== Metabolites in serum from healthy adults, negative-ion reversed-phase LC-MS ==

Serum from healthy adult volunteers, recruited as controls for a study of pulmonary tuberculosis with and without type 2 diabetes, was extracted with aqueous methanol. Extracts were profiled by untargeted reversed-phase liquid chromatography and high-resolution tandem mass spectrometry in negative-ion mode. Names were assigned by matching accurate mass against public databases, with confirmation from fragment spectra where available.

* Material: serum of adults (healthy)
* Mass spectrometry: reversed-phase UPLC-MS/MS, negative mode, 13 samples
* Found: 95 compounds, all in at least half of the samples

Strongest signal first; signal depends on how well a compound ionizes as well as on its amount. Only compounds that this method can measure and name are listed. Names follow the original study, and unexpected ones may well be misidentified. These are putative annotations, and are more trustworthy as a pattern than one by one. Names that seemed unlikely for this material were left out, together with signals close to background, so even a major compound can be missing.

* LPC 16:0
* LPC 18:0
* LPC 18:2
* LPC 18:1
* Uric acid
* LPC 20:4
* Arachidonic acid
* Ketoleucine
* LPE 18:2
* Docosahexaenoic acid
* LPE 18:0
* LPC 16:1
* Glycochenodeoxycholic acid
* Phenylalanine
* LPC 22:6
* Tryptophan
* LPE 16:0
* Palmitic acid
* LPE 20:4
* Phenol sulfate
* LPC 14:0
* LPC 17:0
* LPE 18:1
* LPE 22:6
* LPC 20:3
* LPC 18:3
* LPC 20:5
* Tyrosine
* Hippuric acid
* Stearic acid
* gamma-Linolenic acid
* LPC 20:2
* Docosapentaenoic acid
* PC 16:0_18:2
* LPC 22:5
* LPI 18:0
* Deoxycholic acid
* Azelaic acid
* S1P
* Glycochenodeoxycholic acid 7-sulfate
* EPA
* Glutamine
* 9,10-EpOME
* Adrenic acid
* LPC 20:1
* LPE 20:3
* Pregnenolone sulfate
* Phenylacetylglutamine
* LPC 17:1
* LPE 22:5
* 3beta,7alpha-Dihydroxy-5-cholestenoic acid
* LPC 22:4
* 3-Hydroxybutyric acid
* Indolelactic acid
* Glutamic acid
* PC 18:2_18:2
* PC 18:1_18:2
* Citric acid
* Tetradecanedioic acid
* LPE 20:5
* LPE 18:3
* Hydroxyphenyllactic acid
* LPC 19:0
* 9,10-DiHOME
* Ursodeoxycholic acid
* 3-Hydroxyoctanoic acid
* Paraxanthine
* PC 18:0_18:2
* Xanthine
* Suberic acid
* Hexadecanedioic acid
* LPE 17:0
* Cholic acid
* Phenyllactic acid
* Dodecanedioic acid
* LPC 20:0
* 3beta-Hydroxy-5-cholestenoic acid
* LPC 19:1
* Sebacic acid
* 3,4-Dihydroxybenzaldehyde
* 4-Hydroxybenzoic acid
* LPG 16:0
* Gluconic acid
* LPE 16:1
* Myristic acid
* Adipic acid
* LPC 16:2
* Uridine
* Inosine
* Ornithine
* Pimelic acid
* Methionine
* Salicyluric acid
* Indole-3-acetic acid
* LPC 12:0

Lysophosphatidylcholines dominate the list, led by the 16:0, 18:0 and 18:2 species, with lysophosphatidylethanolamines, free fatty acids such as arachidonic and docosahexaenoic acid, and uric acid also prominent. Conjugated and unconjugated bile acids, gut-microbial products such as hippuric acid, phenol sulfate and indolelactic acid, and the caffeine metabolite paraxanthine also appear. Signal in untargeted LC-MS depends on how readily each compound ionizes, so ranks show detectability rather than true concentration.